# LPS 18:2

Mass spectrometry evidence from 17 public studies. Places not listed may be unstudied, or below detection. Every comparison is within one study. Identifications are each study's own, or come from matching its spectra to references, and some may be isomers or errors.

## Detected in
blood serum (Mus musculus) [2 studies]
mycelium (Aspergillus fumigatus) [1 study]
hemolymph (Bombus terrestris) [1 study]
wing (Bombyx mori) [1 study]
whole organism (Bombyx mori) [1 study]
uterus (Capra hircus) [1 study]
head (Drosophila melanogaster) [1 study]
hepatopancreas (Eriocheir sinensis) [1 study]
feces (Homo sapiens) [1 study]
testis (Mus musculus) [1 study]
heart left ventricle (Mus musculus) [1 study]
feces (Mus musculus) [1 study]
epididymal white adipose tissue (Mus musculus) [1 study]
visceral white adipose tissue (Mus musculus) [1 study]
blood serum (Rattus norvegicus) [1 study]
larva (Tenebrio molitor) [1 study]
hindgut (microbial community with Bombus terrestris) [1 study]

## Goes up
haemolymph of adult Bombus terrestris worker bees; Lactobacillus apis supplementation (9 days) vs unsupplemented: 5.8x (n=6)
lenses of wild-type C57BL/6J mice; postnatal day 3 vs embryonic day 18: 3.5x (n=4)